Title: SM 18:0;O2/24:1

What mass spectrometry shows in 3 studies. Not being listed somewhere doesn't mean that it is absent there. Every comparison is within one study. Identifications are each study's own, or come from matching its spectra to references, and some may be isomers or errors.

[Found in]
blood serum (Homo sapiens) [2 studies]
blood (Homo sapiens) [1 study]
blood plasma (Homo sapiens) [1 study]